# Soluble metabolites in roots of wild-type and PtLecRLK1-transgenic switchgrass (Panicum virgatum) grown with or without Laccaria bicolor

Whole roots were taken from greenhouse-grown switchgrass, a grass that is normally not a host for the ectomycorrhizal fungus Laccaria bicolor. Plants were either wild type or carried the poplar lectin receptor-like kinase gene PtLecRLK1 under a maize ubiquitin promoter, a gene linked in poplar to colonization by this fungus. Rooted tillers were grown for two months in soil that was either mock-treated or inoculated with the fungus, and all these conditions are pooled here. Ethanol extracts were silylated and profiled by gas chromatography–mass spectrometry.

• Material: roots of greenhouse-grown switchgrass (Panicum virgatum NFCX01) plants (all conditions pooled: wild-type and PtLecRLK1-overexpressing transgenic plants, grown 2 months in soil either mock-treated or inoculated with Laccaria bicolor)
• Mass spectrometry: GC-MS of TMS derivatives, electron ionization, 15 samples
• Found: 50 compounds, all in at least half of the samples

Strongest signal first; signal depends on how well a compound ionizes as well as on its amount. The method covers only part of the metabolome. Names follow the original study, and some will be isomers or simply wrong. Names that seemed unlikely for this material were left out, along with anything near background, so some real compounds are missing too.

1. Glucose
2. Quinic acid
3. Malic acid
4. Citric acid
5. Phosphate
6. Shikimic acid
7. Pyroglutamic acid
8. Alanine
9. Asparagine
10. Palmitic acid
11. Sulfate
12. beta-Sitosterol
13. Aspartic acid
14. Valine
15. Serine
16. Oxalic acid
17. myo-Inositol
18. Fumaric acid
19. Trehalose
20. Glycine
21. Stearic acid
22. Allantoin
23. Glutamine
24. Glutamic acid
25. Lactic acid
26. Linoleic acid
27. Succinic acid
28. 2,4-Dihydroxybutanoic acid
29. Glycerol
30. Isoleucine
31. Leucine
32. Arabinose
33. Vanillic acid 4-glucoside
34. Putrescine
35. Threonic acid
36. Glyceric acid
37. Tryptophan
38. 3-Cyanoalanine
39. Threonine
40. Glycerol 3-phosphate
41. Mannitol
42. cis-Aconitic acid
43. Phenylalanine
44. 2-Methoxyhydroquinone
45. Tyrosine
46. Dihydroorotic acid
47. alpha-Linolenic acid
48. Xylotriose
49. Erythronic acid
50. 3-Caffeoylquinic acid

Glucose and the organic acids quinic, malic and citric acid lead the list, with shikimic acid, the precursor of aromatic amino acids and phenylpropanoids, close behind. Trehalose and mannitol, both typical fungal carbohydrates, are detected at low levels, so part of their signal may come from the fungus in inoculated roots rather than from the plant.